Title: Metabolites in early developing Qingfengai rice grains at 10 versus 7 days after flowering

Whole developing grains of the indica rice cultivar Qingfengai were collected from field-grown plants, freeze-dried, extracted with 80% methanol and profiled by reverse-phase liquid chromatography–mass spectrometry in positive ion mode. Between 7 and 10 days after flowering the endosperm moves from cell proliferation into reserve accumulation.

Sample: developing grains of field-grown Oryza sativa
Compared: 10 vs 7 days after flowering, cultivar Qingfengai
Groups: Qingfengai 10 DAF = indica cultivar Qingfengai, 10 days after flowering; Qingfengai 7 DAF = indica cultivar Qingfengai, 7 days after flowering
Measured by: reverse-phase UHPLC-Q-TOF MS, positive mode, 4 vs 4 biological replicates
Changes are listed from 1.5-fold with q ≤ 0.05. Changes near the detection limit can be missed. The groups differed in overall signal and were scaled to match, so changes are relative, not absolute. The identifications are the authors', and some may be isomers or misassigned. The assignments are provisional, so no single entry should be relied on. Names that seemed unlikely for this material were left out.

Of 52 compounds compared, 2 were higher and 13 lower in “Qingfengai 10 DAF” than in “Qingfengai 7 DAF”.

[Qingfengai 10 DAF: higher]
Tricin 7-glucoside	3.4×
LPC 14:0	1.9×

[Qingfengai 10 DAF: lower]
Spermidine	99×
Momilactone A	3.1×
GABA	2.6×
Pipecolic acid	2.4×
Argininosuccinic acid	2.1×
Tryptophan	1.9×
Methionine	1.9×
LPC 18:3	1.8×
Serine	1.8×
Tricin 5-O-glucoside	1.7×
Proline	1.6×
Lysine	1.5×
Valine	1.5×

Spermidine, a polyamine associated with dividing cells, drops about a hundredfold. The rice diterpenoid phytoalexin momilactone A and several amino acids also decrease, while tricin 7-glucoside rises.